**Intestinal metabolites of largemouth bass across control, high-fat and high-fat plus Cetobacterium somerae diets (negative mode)**

Largemouth bass were fed a control diet, a high-fat diet, or the high-fat diet supplemented with Cetobacterium somerae LY-01, an anaerobic bacterium common in the gut of freshwater fish that is being tested as a probiotic. Intestinal contents, pooled from several fish per replicate, were profiled by untargeted negative-mode LC-MS. Because the diets differ in composition, some differences in gut contents reflect the feed itself.

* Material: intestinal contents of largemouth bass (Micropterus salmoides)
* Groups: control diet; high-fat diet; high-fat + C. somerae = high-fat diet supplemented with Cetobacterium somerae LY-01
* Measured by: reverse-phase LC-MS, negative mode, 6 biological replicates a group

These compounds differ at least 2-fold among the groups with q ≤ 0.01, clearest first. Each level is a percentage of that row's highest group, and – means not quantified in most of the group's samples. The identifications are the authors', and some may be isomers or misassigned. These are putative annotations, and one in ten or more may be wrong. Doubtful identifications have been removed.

N-Acetylglutamic acid: control diet = 100, high-fat diet = 19, high-fat + C. somerae = 19; LPC 18:2: control diet = 27, high-fat diet = 100, high-fat + C. somerae = 60; Glyceric acid: control diet = 24, high-fat diet = 100, high-fat + C. somerae = 15; Xanthosine: control diet = 28, high-fat diet = 100, high-fat + C. somerae = 40; Guanosine: control diet = 100, high-fat diet = 32, high-fat + C. somerae = 40; Gln-Glu: control diet = 34, high-fat diet = 100, high-fat + C. somerae = 35; Glu-Ala: control diet = 45, high-fat diet = 100, high-fat + C. somerae = 37; gamma-Glu-Glu: control diet = 32, high-fat diet = 100, high-fat + C. somerae = 31; Uridine: control diet = 100, high-fat diet = 39, high-fat + C. somerae = 46; LPC 18:3: control diet = 39, high-fat diet = 100, high-fat + C. somerae = 71; gamma-Glu-Gly: control diet = 35, high-fat diet = 100, high-fat + C. somerae = 33; Gly-Tyr: control diet = 100, high-fat diet = 73, high-fat + C. somerae = 39; Aspartic acid: control diet = 80, high-fat diet = 100, high-fat + C. somerae = 35; Xanthurenic acid: control diet = 49, high-fat diet = 93, high-fat + C. somerae = 100; N-Acetyltyrosine: control diet = 100, high-fat diet = 50, high-fat + C. somerae = 53.

Several glutamyl peptides (gamma-Glu-Glu, gamma-Glu-Gly, Gln-Glu, Glu-Ala) peak on the high-fat diet while the control and supplemented groups sit at similar, lower levels. The nucleosides guanosine and uridine and N-acetylglutamic acid are highest under the control diet.